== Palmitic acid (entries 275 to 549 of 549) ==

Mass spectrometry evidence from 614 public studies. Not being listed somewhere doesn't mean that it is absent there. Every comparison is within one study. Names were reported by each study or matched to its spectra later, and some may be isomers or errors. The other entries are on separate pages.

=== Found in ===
* anterior insular cortex (Macaca fascicularis) [1 study]
* parietal cortex (Macaca fascicularis) [1 study]
* primary visual cortex (Macaca fascicularis) [1 study]
* colon (Macaca fascicularis) [1 study]
* feces (Manis javanica with Manis pentadactyla) [1 study]
* root (Medicago sativa) [1 study]
* leaf (Medicago sativa) [1 study]
* seed (Medicago truncatula) [1 study]
* cultured cells (Mesorhizobium metallidurans) [1 study]
* cultured cells (Microchloropsis gaditana) [1 study]
* root (Monochasma savatieri) [1 study]
* glioblastoma (Mus musculus) [1 study]
* chondrocytes (Mus musculus) [1 study]
* duodenal contents (Mus musculus) [1 study]
* jejunal contents (Mus musculus) [1 study]
* ileal contents (Mus musculus) [1 study]
* enthesis interstitial fluid (Mus musculus) [1 study]
* brown adipocytes (Mus musculus) [1 study]
* sperm (Mus musculus) [1 study]
* bone marrow-derived dendritic cells (Mus musculus) [1 study]
* oral squamous cell carcinoma (Mus musculus) [1 study]
* femur (Mus musculus) [1 study]
* heart left ventricle (Mus musculus) [1 study]
* feces (Mus musculus with Rhizopus microsporus) [1 study]
* bone marrow-derived osteoclasts (Mus musculus) [1 study]
* RAW264.7 cells (Mus musculus) [1 study]
* Kupffer cells (Mus musculus) [1 study]
* BV-2 cells (Mus musculus) [1 study]
* hippocampus (Mus musculus) [1 study]
* skin wound (Mus musculus) [1 study]
* feces (Mus musculus with Limosilactobacillus fermentum) [1 study]
* 4T1 tumor (Mus musculus) [1 study]
* skin (Mus musculus) [1 study]
* KPC cells (Mus musculus) [1 study]
* MSIE cells (Mus musculus) [1 study]
* mammary epithelial organoids (Mus musculus) [1 study]
* lung (Mus musculus) [1 study]
* proximal tubular epithelial cells (Mus musculus) [1 study]
* gut contents (Mus musculus) [1 study]
* intestinal contents (Mus musculus with Escherichia coli) [1 study]
* inner ear (Mus musculus) [1 study]
* epididymal white adipose tissue (Mus musculus) [1 study]
* skeletal muscle (Mus musculus) [1 study]
* visceral white adipose tissue (Mus musculus) [1 study]
* prostate (Mus musculus) [1 study]
* fetal serum (Mus musculus) [1 study]
* Th1 cells (Mus musculus) [1 study]
* brown adipose tissue (Mus musculus) [1 study]
* entorhinal cortex (Mus musculus) [1 study]
* primary visual cortex (Mus musculus) [1 study]
* embryonic fibroblasts (Mus musculus) [1 study]
* inguinal white adipose tissue (Mus musculus) [1 study]
* gonadal white adipose tissue (Mus musculus) [1 study]
* bone marrow-derived macrophages (Mus musculus) [1 study]
* macrophages (Mus musculus) [1 study]
* retina (Mus musculus) [1 study]
* striatum (Mus musculus) [1 study]
* blood serum (Mus musculus with Babesia microti) [1 study]
* bone marrow stromal cells (Mus musculus) [1 study]
* bone marrow monocytes (Mus musculus) [1 study]
* testis (Mus musculus) [1 study]
* cultured cells (Mycobacterium tuberculosis) [1 study]
* cultured cells (Mycolicibacterium smegmatis) [1 study]
* leaf (Nicotiana tabacum with Enterobacter hormaechei) [1 study]
* leaf (Nicotiana tabacum) [1 study]
* root (Nicotiana tabacum) [1 study]
* head kidney monocytes/macrophages (Oreochromis niloticus) [1 study]
* blood plasma (Oryctolagus cuniculus) [1 study]
* abdominal aorta (Oryctolagus cuniculus) [1 study]
* grain (Oryza sativa) [1 study]
* leaf sheath (Oryza sativa) [1 study]
* seedling (Oryza sativa) [1 study]
* blood plasma (Ovis aries) [1 study]
* colonic contents (Ovis aries) [1 study]
* rumen contents (Ovis aries) [1 study]
* omental adipose tissue (Ovis aries) [1 study]
* mesenteric adipose tissue (Ovis aries) [1 study]
* retroperitoneal adipose tissue (Ovis aries) [1 study]
* tail adipose tissue (Ovis aries) [1 study]
* milk (Ovis aries) [1 study]
* root (Panicum virgatum with Laccaria bicolor) [1 study]
* feces (Panthera tigris altaica) [1 study]
* rhizome (Paris polyphylla) [1 study]
* cultured cells (Pasteurella multocida) [1 study]
* gill (Penaeus vannamei) [1 study]
* hepatopancreas (Penaeus vannamei) [1 study]
* cultured cells (Phaeodactylum tricornutum) [1 study]
* mycelium (Phytophthora nicotianae) [1 study]
* crown root peel (Piper methysticum) [1 study]
* crown root without peel (Piper methysticum) [1 study]
* crown root (Piper methysticum) [1 study]
* lateral root (Piper methysticum) [1 study]
* stem peel (Piper methysticum) [1 study]
* stem without peel (Piper methysticum) [1 study]
* leaf (Piper sarmentosum) [1 study]
* flower (Piper sarmentosum) [1 study]
* fruit (Piper sarmentosum) [1 study]
* root (Piper sarmentosum) [1 study]
* stem (Piper sarmentosum) [1 study]
* leaf (Pisum sativum) [1 study]
* phloem (Populus tremula) [1 study]
* cambium (Populus tremula) [1 study]
* expanding xylem (Populus tremula) [1 study]
* mature xylem (Populus tremula) [1 study]
* root (Populus tremula × Populus tremuloides) [1 study]
* root (Populus x canescens) [1 study]
* root (Populus x canescens with Paxillus involutus) [1 study]
* cultured cells (Prymnesium sp.) [1 study]
* cultured cells (Pseudo-nitzschia multistriata) [1 study]
* thallus (Ramalina farinacea) [1 study]
* blood plasma (Rattus norvegicus) [1 study]
* colon (Rattus norvegicus) [1 study]
* myocardium (Rattus norvegicus) [1 study]
* cecal contents (Rattus norvegicus) [1 study]
* left ventricle (Rattus norvegicus) [1 study]
* INS-1 cells (Rattus norvegicus) [1 study]
* hepatocytes (Rattus norvegicus) [1 study]
* inguinal white adipose tissue (Rattus norvegicus) [1 study]
* intestine (Seriola dumerili) [1 study]
* leaf (Solanum habrochaites) [1 study]
* glandular trichome (Solanum habrochaites) [1 study]
* ovary (Solanum lycopersicum) [1 study]
* leaf (Solanum lycopersicum) [1 study]
* leaf (Solanum tuberosum) [1 study]
* shoot (Solanum tuberosum) [1 study]
* tuber (Solanum tuberosum) [1 study]
* whole plant (Spirodela polyrhiza) [1 study]
* biofilm (Staphylococcus aureus) [1 study]
* cultured cells (Streptococcus pneumoniae) [1 study]
* cultured cells (Streptococcus pyogenes) [1 study]
* cultured cells (Streptomyces clavuligerus) [1 study]
* embryo (Strongylocentrotus purpuratus) [1 study]
* anogenital region body odor (Suricata suricatta) [1 study]
* immature Sertoli cells (Sus scrofa) [1 study]
* backfat (Sus scrofa) [1 study]
* jejunum (Sus scrofa) [1 study]
* abdominal subcutaneous adipose tissue (Sus scrofa) [1 study]
* perivascular adipose tissue (Sus scrofa) [1 study]
* bone marrow adipose tissue (Sus scrofa) [1 study]
* epicardial adipose tissue (Sus scrofa) [1 study]
* omental adipose tissue (Sus scrofa) [1 study]
* intermuscular adipose tissue (Sus scrofa) [1 study]
* mammary adipose tissue (Sus scrofa) [1 study]
* perirenal adipose tissue (Sus scrofa) [1 study]
* spleen-associated adipose tissue (Sus scrofa) [1 study]
* placenta (Sus scrofa) [1 study]
* heart (Sus scrofa) [1 study]
* cultured cells (Synechococcus sp.) [1 study]
* pupa (Telenomus remus) [1 study]
* larva (Tenebrio molitor) [1 study]
* cultured cells (Tetraselmis chuii) [1 study]
* cultured cells (Thalassiosira sp.) [1 study]
* grain flour (Triticum aestivum) [1 study]
* leaf (Triticum aestivum) [1 study]
* cultured cells (Vibrio parahaemolyticus) [1 study]
* flower (Vitex negundo) [1 study]
* stem (Vitex negundo) [1 study]
* leaf (Vitex negundo) [1 study]
* berry (Vitis vinifera) [1 study]
* leaf (Withania somnifera) [1 study]
* cultured cells (Yarrowia lipolytica) [1 study]
* leaf (Zea mays) [1 study]
* agricultural soil (microbial community) [1 study]
* grassland soil (microbial community) [1 study]
* pasture forage (microbial community) [1 study]
* compost (microbial community) [1 study]
* aerobic granular sludge (microbial community) [1 study]
* forest soil (microbial community) [1 study]
* anammox biofilm (microbial community) [1 study]
* rhizosphere soil (microbial community with Solanum lycopersicum) [1 study]
* rhizosphere soil (microbial community with Solanum lycopersicum with Ralstonia solanacearum) [1 study]
* rhizosphere (microbial community) [1 study]
* compost (microbial community with Agaricus bisporus) [1 study]
* rhizosphere (microbial community with Nicotiana tabacum) [1 study]
* supragingival dental plaque (microbial community with Homo sapiens) [1 study]
* stinky tofu brine (microbial community with Glycine max) [1 study]
* rhizosphere soil (microbial community with Glycine max) [1 study]
* sediment porewater (microbial community) [1 study]

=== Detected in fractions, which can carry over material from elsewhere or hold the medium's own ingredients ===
* cultured cells, culture medium (Saccharomyces cerevisiae) [2 studies]
* cultured cells, membranes (Akkermansia muciniphila) [1 study]
* seedling, exudate (Arabidopsis thaliana) [1 study]
* cultured cells, culture medium (Bacillus subtilis) [1 study]
* culture medium (Bos taurus with Candida albicans) [1 study]
* culture medium (Bos taurus with Staphylococcus aureus) [1 study]
* culture medium (Bos taurus with Candida albicans with Staphylococcus aureus) [1 study]
* root exudates (Brassica rapa) [1 study]
* cultured cells, outer membrane vesicles (Escherichia coli) [1 study]
* cultured cells, membranes (Escherichia coli) [1 study]
* cultured cells, membranes (Fusobacterium nucleatum) [1 study]
* cultured cells, membranes (Fusobacterium varium) [1 study]
* root exudate (Haloxylon ammodendron) [1 study]
* Huh7 cells, Golgi apparatus (Homo sapiens) [1 study]
* blood plasma, extracellular vesicles (Homo sapiens) [1 study]
* PANC-1 cells, culture medium (Homo sapiens) [1 study]
* skin surface, fingerprint residue (Homo sapiens) [1 study]
* U251 cells, endoplasmic reticulum (Homo sapiens) [1 study]
* U251 cells, Golgi apparatus (Homo sapiens) [1 study]
* brain, Golgi apparatus (Homo sapiens) [1 study]
* cultured cells, culture medium (Lacticaseibacillus rhamnosus) [1 study]
* cultured cells, outer membrane vesicles (Lactococcus lactis) [1 study]
* cultured cells, culture medium (Limosilactobacillus fermentum) [1 study]
* cultured cells, culture medium (Microcystis aeruginosa) [1 study]
* proximal colon, mucus (Mus musculus) [1 study]
* mid colon, mucus (Mus musculus) [1 study]
* bone marrow-derived macrophages, culture medium (Mus musculus) [1 study]
* mammary epithelial organoids, culture medium (Mus musculus) [1 study]
* adipocytes differentiated from stromal vascular cells, culture medium (Mus musculus) [1 study]
* root, root exudates (Musa acuminata) [1 study]
* root exudate (Oryza sativa) [1 study]
* cultured cells, culture medium (Rhizopus microsporus) [1 study]
* cultured cells, extracellular vesicles (Shewanella oneidensis) [1 study]
* cultured cells, culture medium (Trypanosoma congolense) [1 study]
* culture medium (Trypanosoma congolense) [1 study]
* root exudates (Zostera marina) [1 study]
* industrial wastewater, cell-free filtrate (microbial community) [1 study]
* biological soil crust, soil water (microbial community) [1 study]

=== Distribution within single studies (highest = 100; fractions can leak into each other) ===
* Capsicum annuum: seed 100, pericarp 29, fruit stalk 29, placenta 18, down to calyx 18
* Camellia lanceoleosa: root 100, seed coat 66, stem 64, seed kernel 59, down to flower 42

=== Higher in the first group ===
* after 45-min intense exercise vs before — blood plasma of male wildland firefighters — 2-fold (n=11)
* 1 week of wheel-running exercise vs sedentary — blood plasma of C57BL/6 mice — 2-fold (n=3)
* day of calving vs 21 days prepartum — blood plasma of multiparous Holstein dairy cows — 1.9-fold (n=22)
* calorie restriction (fasted overnight) vs ad libitum feeding (not fasted) — blood serum of 87-week-old female C57BL/6J mice — 1.5-fold (n=8)
* high-fat diet vs normal chow, both under normal light/dark cycle — cecal contents of male C57BL/6J mice — 3.6-fold (n=6)
* ampicillin vs none, both with DHA — colonic contents of mice — 1.5-fold (n=6)
* ASN2 deletion vs wild type, both 3 h in DMEM — Candida glabrata cells incubated in DMEM — 2.5-fold (n=6)
* human serum vs RPMI medium — Staphylococcus aureus strain BPH2760 cells — 1.6-fold (n=6)
* human serum vs RPMI medium — Staphylococcus aureus strain BPH2819 cells — 2-fold (n=6)
* human serum vs RPMI medium — Staphylococcus aureus strain BPH2900 cells — 3-fold (n=6)
* human serum vs RPMI medium — Staphylococcus aureus strain BPH2986 cells — 1.6-fold (n=6)
* pooled human serum vs RPMI medium (2 h) — cells of the clinical Escherichia coli isolate MS14384 — 1.5-fold (n=6)
* pooled human serum (2 h) vs RPMI 1640 medium, strain KPC2 — cells of Klebsiella pneumoniae clinical isolate KPC2 — 1.7-fold (n=6)
* tylosin-selected macrolide-resistant strain vs sensitive parent strain — Streptococcus suis ATCC 700794 cells grown in Todd-Hewitt broth to exponential phase — 1.6-fold (n=6)
* glycerol (YPG) vs glucose (YPD) medium, wild type — Candida auris cells grown on agar plates — 1.6-fold (n=4)
* bcr1 deletion vs wild type, both on YPD — Candida auris cells grown on agar plates — 1.5-fold (n=4)
* ketogenic diet vs control purified diet — feces of mice — 2.7-fold (n=5)
* podophyllotoxin vs control — colonic feces of Sprague-Dawley rats — 16-fold (n=7)
* rheumatoid arthritis vs healthy controls — human feces — 1.6-fold (n=29)
* alimentary small cell lymphoma vs healthy — feces of pet cats — 2.8-fold (n=11)
* black rice varieties vs red rice varieties — mature unmilled grains of Asian rice (Oryza sativa) varieties — 2.4-fold (n=24)
* OsPep3 (10 µM, 24 h) vs mock, in wild type — leaf sheaths of 1-month-old Oryza sativa japonica cv. Zhonghua 11 plants — 2.8-fold (n=5)
* embryonic day 19.5 vs 15.5 — placenta of mouse embryos in late gestation — 1.6-fold (n=6)
* acute wound edge day 7 vs unwounded skin — skin biopsies from the lower leg of older human adults — 1.9-fold (n=13)
* acute wound edge day 7 vs day 1 — skin biopsies from the lower leg of older human adults — 1.7-fold (n=13)
* 15 days vs 0 days of fermentation — Changsha stinky tofu fermentation brine — 3.6-fold (n=6)
* 30 days vs 0 days of fermentation — Changsha stinky tofu fermentation brine — 21-fold (n=6)
* 45 days vs 0 days of fermentation — Changsha stinky tofu fermentation brine — 6.2-fold (n=6)
* 60 days vs 0 days of fermentation — Changsha stinky tofu fermentation brine — 15-fold (n=6)

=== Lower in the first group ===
* ApcMin/+ vs wild type, both on a high-fat diet — blood serum of male mice on a 60% high-fat diet — 2-fold (n=6)
* high-fat diet vs control diet, both Hi-MYC — blood serum of 24-week-old FVB mice — 1.5-fold (n=6)
* DSS-induced colitis vs healthy control — colon tissue of male C57BL/6 mice — 2.3-fold (n=6)
* manganese stress vs untreated — Streptococcus pneumoniae D39 cells grown in chemically defined medium — 1.5-fold (n=6)
* A769662 plus erastin vs erastin alone (8 h) — SV40 large T-immortalized mouse embryonic fibroblasts — 1.6-fold (n=3)
* TOFA plus erastin vs erastin alone (8 h) — SV40 large T-immortalized mouse embryonic fibroblasts — 1.7-fold (n=3)
* red rice varieties vs brown rice varieties — mature unmilled grains of Asian rice (Oryza sativa) varieties — 2.4-fold (n=4)
* 10 mM NaCl vs no added salt — rosette leaves of soil-grown Arabidopsis thaliana Col-0 plants — 1.6-fold (n=6)
* stepwise acclimation to 25 mM NaCl vs no added salt — rosette leaves of soil-grown Arabidopsis thaliana Col-0 plants — 1.8-fold (n=6)
* stepwise acclimation to 50 mM NaCl vs no added salt — rosette leaves of soil-grown Arabidopsis thaliana Col-0 plants — 1.9-fold (n=6)
* stepwise acclimation to 75 mM NaCl vs no added salt — rosette leaves of soil-grown Arabidopsis thaliana Col-0 plants — 1.8-fold (n=6)
* embryonic day 19.5 vs 15.5 — liver of mouse embryos in late gestation — 2.1-fold (n=6)
* tumor (oncogenes induced) vs normal (never induced) — 3D organoids grown from primary mammary epithelial cells of TetO-cMYC/TetO-Neu/MMTV-rtTA mice — 2.3-fold (n=13)
* PDAC tumor vs non-tumor pancreatic tissue — pancreatic tissue from patients with pancreatic ductal adenocarcinoma — 2.4-fold (n=33)
* saline-alkali pasture vs non-saline pasture — natural mixed forage grasses from Qinghai alpine pasture — 3.8-fold (n=6)
* LPS (100 ng/ml, 24 h) vs untreated — polar metabolite extracts of mouse RAW 264.7 macrophage cells — 4.9-fold (n=3)
* NaCl stress (4 days) vs no salt — roots of hydroponically grown peanut (Arachis hypogaea cv. Luhua 14) seedlings — 2.9-fold (n=6)
* dry eye disease vs healthy — human tear fluid collected on Schirmer strips — 1.7-fold (n=3)

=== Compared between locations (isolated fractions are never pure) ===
* calyx vs pericarp — Capsicum annuum — 1.6-fold lower (n=3)
* flower vs leaf — Vitex negundo — 1.7-fold higher (n=3)
* aeration tank vs raw water — 0.2 µm filtrate of industrial saponification wastewater from a wastewater treatment plant — 1.8-fold lower (n=4)
* lateral root vs unpeeled crown root — Piper methysticum — 6.4-fold higher (n=3)
* placenta vs pericarp — Capsicum annuum — 1.6-fold lower (n=3)
* root vs leaf — Camellia lanceoleosa — 1.7-fold higher (n=3)
* root tip vs mature leaf — Kalanchoe fedtschenkoi — 1.6-fold higher (n=3)
* seed vs pericarp — Capsicum annuum — 3.4-fold higher (n=3)
* stem vs leaf — Vitex negundo — 1.6-fold higher (n=3)
* stem vs mature leaf — Kalanchoe fedtschenkoi — 1.7-fold higher (n=3)